# Metabolite changes in Huang Suan after 20 days of fermentation compared with the fresh mix (negative mode)

Huang Suan is a traditional Guizhou fermented vegetable made from young rapeseed pods and Allium chrysanthum, with baijiu added, and fermented spontaneously at 20 °C. Lactic acid bacteria such as Latilactobacillus sakei, Companilactobacillus alimentarius and Lactiplantibacillus plantarum dominate the later stages. This comparison sets the day-20 product against the day-0 starting material, using untargeted LC-MS in negative ion mode.

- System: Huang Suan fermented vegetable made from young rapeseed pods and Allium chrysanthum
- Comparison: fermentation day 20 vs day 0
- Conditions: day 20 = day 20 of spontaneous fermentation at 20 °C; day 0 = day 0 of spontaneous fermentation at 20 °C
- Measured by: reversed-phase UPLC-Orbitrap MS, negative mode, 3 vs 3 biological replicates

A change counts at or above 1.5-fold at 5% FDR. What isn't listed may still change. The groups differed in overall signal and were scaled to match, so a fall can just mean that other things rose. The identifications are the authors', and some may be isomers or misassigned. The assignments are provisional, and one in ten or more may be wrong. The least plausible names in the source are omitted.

Of 67 compounds tested, 21 were higher and 27 lower in “day 20” than in “day 0”.

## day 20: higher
- Phenyllactic acid | 2700x, 3/3 agree, q=6e-07
- 2-Hydroxyisocaproic acid | 200x, 3/3 agree, q=1e-07
- Indolelactic acid | 170x, 3/3 agree, q=7e-08
- Mannitol | 66x, 3/3 agree, q=1e-07
- 9-HODE | 27x, 3/3 agree, q=2e-07
- Dehydroascorbic acid | 21x, 3/3 agree, q=2e-05
- Citrulline | 14x, 3/3 agree, q=1e-06
- Isorhamnetin | 12x, 3/3 agree, q=5e-06
- Syringic acid | 9.1x, 3/3 agree, q=2e-06
- Quinic acid | 4.1x, 3/3 agree, q=0.0005
- gamma-Glu-Phe | 3.5x, 3/3 agree, q=4e-05
- Xanthine | 3.4x, 3/3 agree, q=4e-05
- Abscisic acid | 3.3x, 3/3 agree, q=4e-06
- Phenylalanine | 3.1x, 3/3 agree, q=9e-05
- Phe-Phe | 2.9x, 3/3 agree, q=6e-06
- Phe-Val | 2.2x, 3/3 agree, q=2e-05
- Lactic acid | 2.1x, 3/3 agree, q=0.0006
- 4-Acetamidobutanoic acid | 2x, 3/3 agree, q=4e-05
- Threonine | 1.9x, 3/3 agree, q=0.0002
- Threonic acid | 1.9x, 3/3 agree, q=4e-05
- Azelaic acid | 1.6x, 3/3 agree, q=6e-05

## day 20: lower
- Glucobrassicin | 620x, 3/3 agree, q=9e-07
- Gluconapin | 170x, 3/3 agree, q=2e-06
- Coumaroyl hexoside | 84x, 3/3 agree, q=1e-05
- Citric acid | 65x, 3/3 agree, q=1e-05
- Malic acid | 51x, 3/3 agree, q=9e-07
- 4-Methoxyglucobrassicin | 47x, 3/3 agree, q=2e-07
- 2-Oxoglutaric acid | 40x, 3/3 agree, q=9e-07
- Inosine | 36x, 3/3 agree, q=3e-06
- Isoquercitrin | 31x, 3/3 agree, q=2e-07
- Astragalin | 26x, 3/3 agree, q=2e-07
- Neoglucobrassicin | 16x, 3/3 agree, q=0.0002
- Gluconic acid | 13x, 3/3 agree, q=4e-07
- Feruloyl hexoside | 11x, 3/3 agree, q=0.001
- LPE 18:1 | 9.5x, 3/3 agree, q=1e-06
- Tryptophan | 8.1x, 3/3 agree, q=4e-06
- LPE 18:2 | 8x, 3/3 agree, q=7e-06
- Pyruvic acid | 6.6x, 3/3 agree, q=0.0001
- gamma-Glutamyl-S-allylcysteine | 4.1x, 3/3 agree, q=8e-06
- LPC 18:2 | 3.3x, 3/3 agree, q=4e-05
- Glyceric acid | 2.9x, 3/3 agree, q=0.0003
- LPE 16:0 | 2.7x, 3/3 agree, q=4e-05
- Asn-Leu | 2.4x, 3/3 agree, q=7e-05
- Caffeic acid | 2.3x, 3/3 agree, q=0.0002
- LPC 18:1 | 2.3x, 3/3 agree, q=7e-05
- Neochlorogenic acid | 1.7x, 3/3 agree, q=0.001
- LPC 16:0 | 1.6x, 3/3 agree, q=0.002
- Uridine | 1.6x, 3/3 agree, q=0.008

Phenyllactic acid shows the largest increase, followed by 2-hydroxyisocaproic and indolelactic acid. These are hydroxy acids that lactic acid bacteria derive from phenylalanine, leucine and tryptophan. Glucobrassicin falls about 600-fold, and other glucosinolates, flavonol glucosides and the organic acids citric and malic acid are also strongly reduced.